Title: SM 18:0;O2/16:0

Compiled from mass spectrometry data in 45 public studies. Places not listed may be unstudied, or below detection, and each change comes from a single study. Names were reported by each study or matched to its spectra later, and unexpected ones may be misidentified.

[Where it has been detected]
  blood plasma (Homo sapiens) — 7 studies
  liver (Mus musculus) — 4 studies
  blood serum (Homo sapiens) — 3 studies
  blood serum (Mus musculus) — 3 studies
  blood plasma (Mus musculus) — 2 studies
  intestinal contents (Cyprinus carpio) — 1 study
  peripheral blood mononuclear cells (Homo sapiens) — 1 study
  HCT116 cells (Homo sapiens) — 1 study
  blood (Homo sapiens) — 1 study
  NCI-H460 cells (Homo sapiens) — 1 study
  HEC-1-B cells (Homo sapiens) — 1 study
  glioma cells (Homo sapiens) — 1 study
  cortical organoids (Homo sapiens) — 1 study
  gastric cancer cell lines (Homo sapiens) — 1 study
  bronchial epithelial lining fluid (Homo sapiens) — 1 study
  sputum (Homo sapiens) — 1 study
  Ramos cells (Homo sapiens) — 1 study
  feces (Homo sapiens) — 1 study
  H9 embryonic stem cells (Homo sapiens) — 1 study
  cerebral cortex (Homo sapiens) — 1 study
  PANC-1 cells (Homo sapiens) — 1 study
  SW1990 cells (Homo sapiens) — 1 study
  lung (Mus musculus) — 1 study
  skin wound (Mus musculus) — 1 study
  skin (Mus musculus) — 1 study
  colon (Mus musculus) — 1 study
  MC3T3-E1 cells (Mus musculus) — 1 study
  lens fiber cells (Mus musculus) — 1 study
  epididymal white adipose tissue (Mus musculus) — 1 study
  skeletal muscle (Mus musculus) — 1 study
  visceral white adipose tissue (Mus musculus) — 1 study
  embryonic stem cells (Mus musculus) — 1 study
  bone marrow-derived megakaryocytes (Mus musculus) — 1 study
  blood serum (Rattus norvegicus) — 1 study
  heart (Sus scrofa) — 1 study
  liver (Sus scrofa) — 1 study

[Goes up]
  community-acquired pneumonia vs non-pneumonia controls — blood plasma of hospitalized adult patients — 3× (n=97)
  Acaca deficiency vs control, day 8 after LCMV infection — donor T follicular helper cells sorted from spleens of mouse recipients 8 days after LCMV infection — 1.6× (n=4)

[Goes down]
  ECI2 overexpression vs negative control vector — human HCT116 colorectal cancer cells — 1.6× (n=3)
  BCR knockout vs wild type, untreated — human Ramos Burkitt lymphoma cells — 1.7× (n=4)